== Metabolites of wild-type Aeromonas veronii C4 cells by negative-mode HILIC LC-MS ==

Aeromonas veronii is a Gram-negative bacterium that infects fish and occasionally people. Wild-type cells of strain C4 were grown for 20 hours, extracted in cold methanol/acetonitrile/water, and profiled by untargeted hydrophilic-interaction LC-MS in negative ion mode. Names come from spectral library matching.

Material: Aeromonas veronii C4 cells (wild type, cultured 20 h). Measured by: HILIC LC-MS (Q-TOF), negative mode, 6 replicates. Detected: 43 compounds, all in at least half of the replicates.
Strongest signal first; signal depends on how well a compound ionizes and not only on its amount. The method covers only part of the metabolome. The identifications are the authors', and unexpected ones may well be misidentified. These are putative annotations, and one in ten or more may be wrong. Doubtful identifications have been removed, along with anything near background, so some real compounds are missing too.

Palmitoleic acid; Palmitic acid; Stearic acid; Myristic acid; Uracil; Citric acid; Hypoxanthine; Lauric acid; Glycerophosphoethanolamine; Cytidine 2',3'-cyclic phosphate; Guanosine; 5'-Methylthioadenosine.
Xanthine; Thymine; Glycerol 3-phosphate; Lactic acid; Deoxyinosine; 5-Methyluridine; Fructose 1,6-bisphosphate; LPE 16:0; 1-Deoxy-D-xylulose 5-phosphate; 3-Phosphoglyceric acid; Pseudouridine; UDP.
Glutamic acid; Pyruvic acid; Ala-Ala; ADP; Deoxyuridine; Inosine; 3-Hydroxydodecanoic acid; Phenylalanine; Pantothenic acid; Malic acid; Nicotinic acid; Cytidine.
Xanthosine; UDP-glucose; GDP; GMP; UDP-N-acetylmuramic acid; Adenosine; UDP-N-acetylglucosamine.

Free fatty acids (palmitoleic, palmitic, stearic and myristic) give the strongest signals, followed by uracil, citric acid and hypoxanthine. Peptidoglycan precursors UDP-N-acetylglucosamine and UDP-N-acetylmuramic acid are detected at low intensity. Intensities depend on how readily each compound ionizes, so ranks are not molar amounts.